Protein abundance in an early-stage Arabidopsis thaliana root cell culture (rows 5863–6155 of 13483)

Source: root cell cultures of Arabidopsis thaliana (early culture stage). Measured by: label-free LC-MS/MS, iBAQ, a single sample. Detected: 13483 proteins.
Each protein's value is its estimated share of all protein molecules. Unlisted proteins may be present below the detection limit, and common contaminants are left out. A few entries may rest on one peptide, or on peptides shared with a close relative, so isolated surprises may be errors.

rank,symbol,accession,description,share (ppm)
5863,FDM4,Q9LMH6,Factor of DNA methylation 4,12
5864,CYP97C1,Q6TBX7,"Carotene epsilon-monooxygenase, chloroplastic",12
5865,At3g45740,AT3G45740,Hydrolase family protein / HAD-superfamily protein,12
5866,RUS1,Q7X6P3,"Protein root UVB sensitive 1, chloroplastic",12
5867,ABCB19,Q9LJX0,ABC transporter B family member 19,12
5868,BRCC36A,AT1G80210,,12
5869,CXE1,Q9LMA7,Probable carboxylesterase 1,12
5870,OFUT35,Q94BY4,O-fucosyltransferase 35,12
5871,rpoC2,P56764,DNA-directed RNA polymerase subunit beta'',12
5872,At1g16000,AT1G16000,GAG1At protein,12
5873,MCCA,Q42523,"Methylcrotonoyl-CoA carboxylase subunit alpha, mitochondrial",12
5874,At1g73200,AT1G73200,SMP-LTD domain-containing protein,12
5875,At1g20760,AT1G20760,Uncharacterized protein At1g20760,12
5876,At4g10110,AT4G10110,At4g10100,12
5877,ABCA9,Q9FLT5,ABC transporter A family member 9,12
5878,NSE4A,Q9C689,Non-structural maintenance of chromosomes element 4 homolog A,12
5879,MED10B,F4HPA7,Mediator of RNA polymerase II transcription subunit 10b,12
5880,GPL1,Q8VYD2,GLABROUS1 enhancer-binding protein-like 1,12
5881,FTSH5,Q9FH02,"ATP-dependent zinc metalloprotease FTSH 5, chloroplastic",12
5882,HVA22K,Q6NLY8,HVA22-like protein k,12
5883,POQ,Q9LF06,Protein PAL OF QUIRKY,12
5884,At4g07390,Q8VY63,Mannose-P-dolichol utilization defect 1 protein homolog 2,12
5885,HSP22.0,Q38806,22.0 kDa heat shock protein,12
5886,At3g56570,AT3G56570,N-lysine methyltransferase,12
5887,At4g00755,Q8LG03,F-box protein At4g00755,12
5888,At1g30130,AT1G30130,At1g30130,12
5889,At1g53860,AT1G53860,Remorin family protein,12
5890,PIP,P93732,Proline iminopeptidase,12
5891,At2g25560,AT2G25560,At2g25560/F13B15.22,12
5892,At4g29590,AT4G29590,S-adenosyl-L-methionine-dependent methyltransferases superfamily protein,12
5893,At3g47610,AT3G47610,(thale cress) hypothetical protein,12
5894,At3g27610,AT3G27610,At3g27610,12
5895,FAP3,Q9C8L2,"Fatty-acid-binding protein 3, chloroplastic",12
5896,OPR2,Q8GYB8,12-oxophytodienoate reductase 2,12
5897,COI1,O04197,Coronatine-insensitive protein 1,12
5898,At3g23540,AT3G23540,Serine aminopeptidase S33 domain-containing protein,12
5899,CYCL1-1,Q8RWV3,Cyclin-L1-1,12
5900,PME67,Q9LSP1,Probable pectinesterase 67,12
5901,MGP4,Q9M146,"UDP-D-xylose:L-fucose alpha-1,3-D-xylosyltransferase MGP4",12
5902,WIT1,Q8L7E5,WPP domain-interacting tail-anchored protein 1,12
5903,At3g55160,AT3G55160,(thale cress) hypothetical protein,12
5904,RUS6,Q93YU2,Protein root UVB sensitive 6,12
5905,At3g29130,AT3G29130,KxDL motif protein,12
5906,At5g66290,AT5G66290,BLOC-1-related complex subunit 5,12
5907,SYTF,AT3G18370,,12
5908,At2g16595,AT2G16595,Translocon-associated protein subunit alpha,12
5909,NIFU1,Q93W77,"NifU-like protein 1, chloroplastic",12
5910,At1g75220,Q9FRL3,Sugar transporter ERD6-like 6,12
5911,WOX13,O81788,WUSCHEL-related homeobox 13,12
5912,HVT1,F4INY4,DExH-box ATP-dependent RNA helicase DExH6,12
5913,AT3G43590,AT3G43590,,12
5914,SRM1,Q9FNN6,Transcription factor SRM1,12
5915,SCD2,Q8RWD5,Coiled-coil domain-containing protein SCD2,12
5916,MED17,F4K460,Mediator of RNA polymerase II transcription subunit 17,12
5917,PTAC12,F4IHY7,"Protein PLASTID TRANSCRIPTIONALLY ACTIVE 12, chloroplastic",12
5918,PILS6,Q9LZN2,Protein PIN-LIKES 6,12
5919,At1g75680,Q8LCP6,Endoglucanase 10,12
5920,At1g05910,F4IAE9,ATPase family AAA domain-containing protein At1g05910,12
5921,MTN2,Q7XA67,5'-methylthioadenosine/S-adenosylhomocysteine nucleosidase,12
5922,KIN17,Q9ZVU5,KIN17-like protein,12
5923,NF-YC13,AT5G43250,,12
5924,At2g21290,Q9SJU8,Small ribosomal subunit protein bTHXm,12
5925,LA2,Q0V7U7,La protein 2,12
5926,At5g58005,AT5G58005,"Cytochrome c oxidase, subunit Vib family protein",12
5927,KIN7N,Q9S7P3,Kinesin-like protein KIN-7N,12
5928,At1g16270,AT1G16270,Putative Ser/Thr protein kinase,12
5929,At3g09800,Q84LG4,Coatomer subunit zeta-2,12
5930,At4g21770,Q9SVS0,"RNA pseudouridine synthase 6, chloroplastic",12
5931,At4g23470,AT4G23470,PLAC8 family protein,12
5932,At4g38670,AT4G38670,Thaumatin-like protein,12
5933,CCZ1B,C0Z274,Vacuolar fusion protein CCZ1 homolog B,12
5934,At5g22040,AT5G22040,At5g22040,12
5935,At5g13070,AT5G13070,(thale cress) hypothetical protein,12
5936,At5g17570,AT5G17570,TatD related DNase,12
5937,TAF6B,F4HVA6,Transcription initiation factor TFIID subunit 6b,12
5938,At5g14285,Q8GYK7,TLC domain-containing protein At5g14285,12
5939,MAP2A,Q9FV49,Methionine aminopeptidase 2A,12
5940,SYP61,Q946Y7,Syntaxin-61,12
5941,ATJ16,Q8VXV4,Chaperone protein dnaJ 16,12
5942,EX1,Q93YW0,"Protein EXECUTER 1, chloroplastic",12
5943,SLK2,Q94BP0,Probable transcriptional regulator SLK2,12
5944,YSL8,Q6R3K4,Probable metal-nicotianamine transporter YSL8,12
5945,At4g30820,AT4G30820,Cyclin-dependent kinase-activating kinase assembly factor-related / CDK-activating kinase assembly factor-like protein,12
5946,At2g36360,AT2G36360,AT2G36360 protein,12
5947,At1g06440,AT1G06440,(thale cress) hypothetical protein,12
5948,NSUN5,Q8GYE8,25S rRNA (cytosine-C(5))-methyltransferase NSUN5,12
5949,PFK1,Q9M0F9,ATP-dependent 6-phosphofructokinase 1,12
5950,STOP1,Q9C8N5,Protein SENSITIVE TO PROTON RHIZOTOXICITY 1,12
5951,RMI1,Q5XUX6,RecQ-mediated genome instability protein 1,12
5952,At4g29690,AT4G29690,At4g29690,12
5953,TET6,Q9C7C1,Tetraspanin-6,12
5954,VHA-G2,O82629,V-type proton ATPase subunit G2,12
5955,CIPK8,Q9STV4,CBL-interacting serine/threonine-protein kinase 8,12
5956,At1g25420,AT1G25420,Uncharacterized protein At1g25420,12
5957,CESA3,Q941L0,Cellulose synthase A catalytic subunit 3 [UDP-forming],12
5958,MTACP1,P53665,"Acyl carrier protein 1, mitochondrial",12
5959,S-ACP-DES3,Q9LF05,"Stearoyl-[acyl-carrier-protein] 9-desaturase 3, chloroplastic",12
5960,CPSF30,A9LNK9,30-kDa cleavage and polyadenylation specificity factor 30,12
5961,AT5G46190,AT5G46190,,12
5962,At1g36320,AT1G36320,Uncharacterized protein,12
5963,CER16,F4K8S5,Protein ECERIFERUM 16,12
5964,ABCI1,Q9C8T1,ABC transporter I family member 1,11
5965,At2g04235,AT2G04235,Knl1 C-terminal RWD domain-containing protein,11
5966,At1g20970,AT1G20970,Calponin-like domain protein,11
5967,UBC32,Q9LSP7,Ubiquitin-conjugating enzyme E2 32,11
5968,VPS20.2,Q9FY89,Vacuolar protein sorting-associated protein 20 homolog 2,11
5969,At5g58370,AT5G58370,EngB-type G domain-containing protein,11
5970,HDG11,Q9FX31,Homeobox-leucine zipper protein HDG11,11
5971,At2g25770,AT2G25770,Polyketide cyclase/dehydrase and lipid transport superfamily protein,11
5972,TPS11,Q9ZV48,"Probable alpha,alpha-trehalose-phosphate synthase [UDP-forming] 11",11
5973,VPS25,Q8VZC9,Vacuolar protein sorting-associated protein 25,11
5974,PHYB,P14713,Phytochrome B,11
5975,At3g21465,AT3G21465,Adenylyl cyclase,11
5976,AT5G11480,AT5G11480,,11
5977,TATA,Q9LKU2,"Sec-independent protein translocase protein TATA, chloroplastic",11
5978,At4g13400,AT4G13400,Uncharacterized protein AT4g13400,11
5979,EML,Q9M9H3,Embryogenesis-like protein,11
5980,At3g13440,AT3G13440,Methyltransferase small domain-containing protein,11
5981,CBC2,Q9FGB1,Serine/threonine-protein kinase 52,11
5982,At5g19150,Q94AF2,ATP-dependent (S)-NAD(P)H-hydrate dehydratase,11
5983,PAT08,Q9SB58,Protein S-acyltransferase 8,11
5984,At4g16695,AT4G16695,Transmembrane protein,11
5985,At5g10710,AT5G10710,Uncharacterized protein AT5g10710,11
5986,At4g38760,AT4G38760,Uncharacterized protein AT4g38760,11
5987,KAS,Q8L3X9,"3-oxoacyl-[acyl-carrier-protein] synthase, mitochondrial",11
5988,At5g13340,AT5G13340,(thale cress) hypothetical protein,11
5989,CGR3,Q0WPN7,Probable pectin methylesterase CGR3,11
5990,At5g18190,AT5G18190,Putative casein kinase,11
5991,PCMP-E80,Q9LJI9,Pentatricopeptide repeat-containing protein At3g28660,11
5992,At3g59110,AT3G59110,non-specific serine/threonine protein kinase,11
5993,At5g60680,AT5G60680,Senescence regulator,11
5994,At3g07460,AT3G07460,Transmembrane protein,11
5995,SUF4,Q9C5G0,Protein SUPPRESSOR OF FRI 4,11
5996,KIN14G,O81635,Kinesin-like protein KIN-14G,11
5997,At5g17510,AT5G17510,Glutamine-rich protein,11
5998,ILL2,P54970,IAA-amino acid hydrolase ILR1-like 2,11
5999,PAT1H1,F4J077,Protein PAT1 homolog 1,11
6000,ATG18F,Q9FH32,Autophagy-related protein 18f,11
6001,At1g25682,AT1G25682,Uncharacterized protein,11
6002,At1g30910,AT1G30910,MOSC domain-containing protein,11
6003,At1g17220,Q9SHI1,"Translation initiation factor IF-2, chloroplastic",11
6004,At4g33140,AT4G33140,AT4g33140/F4I10_70,11
6005,AT4G40000,AT4G40000,,11
6006,CPK8,Q42438,Calcium-dependent protein kinase 8,11
6007,APRR1,Q9LKL2,Two-component response regulator-like APRR1,11
6008,FTSHI2,A8MPR5,"Probable inactive ATP-dependent zinc metalloprotease FTSHI 2, chloroplastic",11
6009,At1g04140,AT1G04140,Transducin family protein / WD-40 repeat family protein,11
6010,HEN4,F4KDN0,KH domain-containing protein HEN4,11
6011,At5g10020,Q0WR59,Probable inactive receptor kinase At5g10020,11
6012,At2g18465,AT2G18465,(thale cress) hypothetical protein,11
6013,ATHX,Q8LD49,"Thioredoxin X, chloroplastic",11
6014,BIG1,F4JSZ5,Brefeldin A-inhibited guanine nucleotide-exchange protein 1,11
6015,SYP42,Q9SWH4,Syntaxin-42,11
6016,CXE20,Q9LVB8,Carboxylesterase 20,11
6017,EDR1,Q9FPR3,Serine/threonine-protein kinase EDR1,11
6018,PDP1,F4K4D6,PWWP domain-containing protein 1,11
6019,CYP81D1,Q9FG65,Cytochrome P450 81D1,11
6020,NAA25,F4KEY9,N-terminal acetyltransferase B complex auxiliary subunit NAA25,11
6021,At2g25740,AT2G25740,Protein cereblon,11
6022,MRS2-3,Q9LJN2,Magnesium transporter MRS2-3,11
6023,ASK10,Q39019,Shaggy-related protein kinase kappa,11
6024,CSLD2,Q9LFL0,Cellulose synthase-like protein D2,11
6025,At5g25475,Q680D9,B3 domain-containing protein At5g25475,11
6026,At1g73340,AT1G73340,Cytochrome P450 superfamily protein,11
6027,At1g30440,Q9S9Q9,BTB/POZ domain-containing protein At1g30440,11
6028,At5g19130,AT5G19130,GPI transamidase component family protein / Gaa1-like family protein,11
6029,At4g38150,Q9SZL5,Pentatricopeptide repeat-containing protein At4g38150,11
6030,COG6,Q6NMI3,Conserved oligomeric Golgi complex subunit 6,11
6031,At1g73390,AT1G73390,At1g73390,11
6032,At3g07030,AT3G07030,Alba DNA/RNA-binding protein,11
6033,MINE1,Q9C4Z7,"Cell division topological specificity factor homolog, chloroplastic",11
6034,CDKB2-2,Q8LG64,Cyclin-dependent kinase B2-2,11
6035,At1g49245,AT1G49245,At1g49245,11
6036,WSD1,Q93ZR6,Wax ester synthase/diacylglycerol acyltransferase 1,11
6037,WRKY6,Q9C519,WRKY transcription factor 6,11
6038,CPK9,Q38868,Calcium-dependent protein kinase 9,11
6039,LPEAT1,Q8L7R3,Lysophospholipid acyltransferase LPEAT1,11
6040,At5g30490,AT5G30490,(thale cress) hypothetical protein,11
6041,At4g24780,Q9C5M8,Probable pectate lyase 18,11
6042,RPL35,Q8VZ55,Large ribosomal subunit protein bL35c,11
6043,EMB506,Q9SQK3,"Ankyrin repeat domain-containing protein EMB506, chloroplastic",11
6044,VPS39,Q8L5Y0,Vacuolar sorting protein 39,11
6045,PUMP2,Q9ZWG1,Mitochondrial uncoupling protein 2,11
6046,NIT3,P46010,Nitrilase 3,11
6047,SDH2-3,Q9FJP9,"Succinate dehydrogenase [ubiquinone] iron-sulfur subunit 3, mitochondrial",11
6048,XPD,Q8W4M7,General transcription and DNA repair factor IIH helicase subunit XPD,11
6049,ILL3,O81641,IAA-amino acid hydrolase ILR1-like 3,11
6050,VIII-1,Q9LHE9,Myosin-1,11
6051,At5g17840,AT5G17840,(thale cress) hypothetical protein,11
6052,TAF14B,Q9FH40,Transcription initiation factor TFIID subunit 14b,11
6053,At2g32000,F4ISQ7,DNA topoisomerase 3-beta,11
6054,SKIP8,Q93YV9,F-box protein SKIP8,11
6055,ALKBH9B,Q9SL49,RNA demethylase ALKBH9B,11
6056,At1g23180,AT1G23180,ARM repeat superfamily protein,11
6057,CBSDUF6,Q8VZI2,DUF21 domain-containing protein At4g33700,11
6058,SRF6,Q9C8M9,Protein STRUBBELIG-RECEPTOR FAMILY 6,11
6059,VAMP724,O23429,Vesicle-associated membrane protein 724,11
6060,AT5G53440,AT5G53440,,11
6061,ECA3,Q9SY55,"Calcium-transporting ATPase 3, endoplasmic reticulum-type",11
6062,At5g65170,AT5G65170,VQ domain-containing protein,11
6063,AT5G63040,AT5G63040,,11
6064,At3g19810,Q9LT27,"Large ribosomal RNA subunit accumulation protein YCED homolog 1, chloroplastic",11
6065,At1g01920,AT1G01920,SET domain-containing protein,11
6066,TIC20-II,O82251,"Protein TIC 20-II, chloroplastic",11
6067,At4g39675,AT4G39675,Uncharacterized protein,11
6068,At2g18940,O64624,"Pentatricopeptide repeat-containing protein At2g18940, chloroplastic",11
6069,PRORP1,Q66GI4,"Proteinaceous RNase P 1, chloroplastic/mitochondrial",11
6070,FLU,Q940U6,"Protein FLUORESCENT IN BLUE LIGHT, chloroplastic",11
6071,VPS2.2,Q0WTY4,Vacuolar protein sorting-associated protein 2 homolog 2,11
6072,At3g54085,AT3G54085,At3g54082,11
6073,RPA1B,Q9SD82,Replication protein A 70 kDa DNA-binding subunit B,11
6074,BSD2,Q9SN73,"Protein BUNDLE SHEATH DEFECTIVE 2, chloroplastic",11
6075,TPPG,Q9SUW0,Probable trehalose-phosphate phosphatase G,11
6076,IQD28,Q8GZ87,Protein IQ-DOMAIN 28,11
6077,AHL14,A1L4X7,AT-hook motif nuclear-localized protein 14,11
6078,BUB1,F4IVI0,Mitotic checkpoint serine/threonine-protein kinase BUB1,11
6079,At3g51620,AT3G51620,Uncharacterized protein At3g51620,11
6080,AT5G51150,AT5G51150,,11
6081,APK1,Q43295,"Adenylyl-sulfate kinase 1, chloroplastic",11
6082,SBT4.11,Q9FIG1,Subtilisin-like protease SBT4.11,11
6083,JMJ24,F4HZD1,E3 ubiquitin-protein ligase JMJ24,11
6084,TUBG2,P38558,Tubulin gamma-2 chain,11
6085,KUA1,Q9LVS0,Transcription factor KUA1,11
6086,AT1G31870,AT1G31870,,11
6087,GAE1,Q9M0B6,UDP-glucuronate 4-epimerase 1,11
6088,APUM1,Q9ZW07,Pumilio homolog 1,11
6089,VPS60-1,Q9LPN5,Vacuolar protein sorting-associated protein 60.1,11
6090,D14,Q9SQR3,Strigolactone esterase D14,11
6091,KLCR3,F4HSX9,Protein KINESIN LIGHT CHAIN-RELATED 3,11
6092,At3g62370,AT3G62370,AT3G62370 protein,11
6093,CML12,P25071,Calmodulin-like protein 12,11
6094,At1g55450,AT1G55450,S-adenosyl-L-methionine-dependent methyltransferases superfamily protein,11
6095,At5g06350,AT5G06350,TEX10-like TPR repeats domain-containing protein,11
6096,At3g62240,AT3G62240,Putative zinc-finger protein,11
6097,BSK8,Q9FHD7,Serine/threonine-protein kinase BSK8,11
6098,At1g11200,AT1G11200,Organic solute transporter ostalpha protein (DUF300),11
6099,At2g20670,AT2G20670,Expressed protein,11
6100,OBE3,Q94B71,Protein OBERON 3,11
6101,SRT2,Q94AQ6,NAD-dependent protein deacylase SRT2,11
6102,At1g30170,AT1G30170,(thale cress) hypothetical protein,11
6103,At4g17650,AT4G17650,(thale cress) hypothetical protein,11
6104,FK,Q9LDR4,Delta(14)-sterol reductase,11
6105,CKL11,Q39050,Casein kinase 1-like protein 11,11
6106,STI,O64728,Protein STICHEL,11
6107,GC2,B0F9L7,Golgin candidate 2,11
6108,At1g64390,Q42059,Endoglucanase 6,11
6109,AT5G50650,AT5G50650,,11
6110,OFUT31,Q7Y030,O-fucosyltransferase 31,11
6111,At5g26610,AT5G26610,At5g26610,11
6112,LPR1,F4I4K5,Multicopper oxidase LPR1,11
6113,VTE1,Q94FY7,"Tocopherol cyclase, chloroplastic",11
6114,FACE2,Q8GW19,CAAX prenyl protease 2,11
6115,ISE2,B9DFG3,DExH-box ATP-dependent RNA helicase DExH15 chloroplastic,11
6116,XRCC1,Q24JK4,DNA-repair protein XRCC1,11
6117,RST1,Q7XZF5,Protein RST1,11
6118,At5g05990,AT5G05990,AT5g05990/K18J17_19,11
6119,At1g73350,AT1G73350,Ankyrin repeat protein,11
6120,At2g25910,AT2G25910,3'-5' exonuclease domain-containing protein / K homology domain-containing protein / KH domain-containing protein,11
6121,At2g20495,AT2G20495,Serine/Threonine-kinase,11
6122,At1g04340,AT1G04340,(thale cress) hypothetical protein,11
6123,At1g63850,Q9CAJ9,BTB/POZ domain-containing protein At1g63850,11
6124,KIN14N,P46875,Kinesin-like protein KIN-14N,11
6125,At1g48460,AT1G48460,Uncharacterized protein,11
6126,FTSH9,Q9FIM2,"ATP-dependent zinc metalloprotease FTSH 9, chloroplastic",10
6127,SNAP33,Q9S7P9,SNAP25 homologous protein SNAP33,10
6128,At3g03610,AT3G03610,(thale cress) hypothetical protein,10
6129,At1g51350,AT1G51350,Uncharacterized protein,10
6130,At3g53560,AT3G53560,Uncharacterized protein,10
6131,At1g73820,AT1G73820,RNA polymerase II subunit A C-terminal domain phosphatase SSU72,10
6132,At5g28910,AT5G28910,"Alpha-(1,6)-fucosyltransferase",10
6133,BAM2,O65258,"Beta-amylase 2, chloroplastic",10
6134,PCH2,Q8H1F9,Pachytene checkpoint protein 2 homolog,10
6135,At1g02150,Q8LPS6,Pentatricopeptide repeat-containing protein At1g02150,10
6136,At5g19950,AT5G19950,Tudor domain protein (DUF1767),10
6137,SOQ1,Q8VZ10,"Protein SUPPRESSOR OF QUENCHING 1, chloroplastic",10
6138,At5g47840,Q9FIJ7,"Adenylate kinase 2, chloroplastic",10
6139,PCFS4,Q0WPF2,Polyadenylation and cleavage factor homolog 4,10
6140,MUB4,Q9LSD8,Membrane-anchored ubiquitin-fold protein 4,10
6141,At2g44020,AT2G44020,"Transcription termination factor MTERF4, chloroplastic",10
6142,At3g29010,AT3G29010,BPL/LPL catalytic domain-containing protein,10
6143,At4g25835,Q8RY66,AAA-ATPase At4g25835,10
6144,At4g02405,AT4G02405,S-adenosyl-L-methionine-dependent methyltransferases superfamily protein,10
6145,At2g19270,AT2G19270,AT2G19270 protein,10
6146,KCS4,Q9LN49,3-ketoacyl-CoA synthase 4,10
6147,CBSDUFCH1,Q9LK65,"Putative DUF21 domain-containing protein At3g13070, chloroplastic",10
6148,At5g25280,AT5G25280,(thale cress) hypothetical protein,10
6149,TGA6,Q39140,Transcription factor TGA6,10
6150,At1g33050,AT1G33050,Uncharacterized protein,10
6151,GAE6,Q9LIS3,UDP-glucuronate 4-epimerase 6,10
6152,At4g30780,AT4G30780,ATP-dependent DNA helicase,10
6153,GGR,Q39108,"Heterodimeric geranylgeranyl pyrophosphate synthase small subunit, chloroplastic",10
6154,PSI1,Q9XID5,Protein PSK SIMULATOR 1,10
6155,TIM22-3,Q6NKU9,Mitochondrial import inner membrane translocase subunit TIM22-3,10